**Metabolite differences between M-CSF- and GM-CSF-differentiated mouse bone marrow macrophages (negative-ion HILIC LC-MS)**

Bone marrow cells from male C57BL/6J mice were differentiated for seven days with either M-CSF or GM-CSF, in otherwise identical medium. M-CSF yields macrophages often used as an anti-inflammatory, M2-like model, and GM-CSF yields pro-inflammatory, M1-like cells. The study found the reverse of the usual M1/M2 metabolic picture: M-CSF cells favoured glycolysis and nitric oxide production, while GM-CSF cells showed more oxidative metabolism and arginase activity. Washed cell pellets were extracted with methanol and profiled by untargeted negative-ion HILIC mass spectrometry. Here M-CSF cells are compared against GM-CSF cells.

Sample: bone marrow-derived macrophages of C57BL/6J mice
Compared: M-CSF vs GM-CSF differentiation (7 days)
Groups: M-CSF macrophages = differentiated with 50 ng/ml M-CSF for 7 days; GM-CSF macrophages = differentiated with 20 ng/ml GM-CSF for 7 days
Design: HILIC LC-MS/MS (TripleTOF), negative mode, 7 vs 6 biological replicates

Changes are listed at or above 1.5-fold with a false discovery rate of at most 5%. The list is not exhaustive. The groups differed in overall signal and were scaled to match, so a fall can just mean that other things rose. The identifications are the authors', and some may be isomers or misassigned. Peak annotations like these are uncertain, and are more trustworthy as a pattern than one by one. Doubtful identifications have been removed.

Of 66 compounds tested, 4 were higher and 6 lower in “M-CSF macrophages” than in “GM-CSF macrophages”.

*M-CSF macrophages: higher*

| compound | fold |
| --- | --- |
| UDP-glucose | 8.9x |
| Phosphoenolpyruvic acid | 5.5x |
| GMP | 2.7x |
| S-Adenosylhomocysteine | 1.8x |

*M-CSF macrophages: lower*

| metabolite | fold |
| --- | --- |
| Uracil | 11x |
| Ribose 5-phosphate | 4.5x |
| Fructose 1,6-bisphosphate | 2.4x |
| Hypoxanthine | 1.9x |
| Malic acid | 1.6x |
| Palmitoleic acid | 1.6x |

M-CSF macrophages carry more phosphoenolpyruvate and UDP-glucose. They carry less ribose 5-phosphate and fructose 1,6-bisphosphate, so the shift touches glycolysis and the pentose phosphate pathway. Uracil and hypoxanthine are also lower in M-CSF cells. GM-CSF cultures are a mixed population that includes dendritic-like cells, so some differences may reflect cell composition as well as growth-factor signalling.